## Metabolites detected in the fruit stalk of ripe yellow pepper (positive ion mode)

Fruit stalks (stipes) were taken from Capsicum annuum fruits at full yellow ripeness and profiled by untargeted LC-MS. The stalk joins the fruit to the plant and contains the vascular tissue that supplies it.

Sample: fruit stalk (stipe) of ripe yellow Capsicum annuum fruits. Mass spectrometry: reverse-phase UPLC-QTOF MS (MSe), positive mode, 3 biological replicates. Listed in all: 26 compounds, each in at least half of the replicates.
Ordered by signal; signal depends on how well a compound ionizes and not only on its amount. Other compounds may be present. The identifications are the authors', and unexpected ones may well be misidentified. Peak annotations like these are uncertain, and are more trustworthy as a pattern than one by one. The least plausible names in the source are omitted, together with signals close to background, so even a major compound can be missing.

1. DG 18:2_18:3
2. MG 18:2
3. LPC 16:0
4. LPC 18:2
5. MGDG 18:3_18:3
6. DG 16:0_18:3
7. MG 18:3
8. LPE 16:0
9. LPC 18:3
10. N-cis-Feruloyltyramine
11. 9,10,13-TriHOME
12. LPE 18:0
13. LPE 18:3
14. Capsidiol
15. Pipecolic acid
16. Phenylalanine
17. Apigenin
18. Arginine
19. Arg-Ile
20. Biotin
21. Capsaicin glucoside
22. Leu-Leu
23. Abscisic acid
24. Thr-Trp
25. Phe-Ile
26. Ala-Leu

Acylglycerols and lysophosphatidylcholines with C16 and C18 chains dominate, together with the galactolipid MGDG 18:3_18:3. N-cis-feruloyltyramine, a hydroxycinnamic acid amide associated with cell wall reinforcement and defence, ranks among the more abundant non-lipid compounds.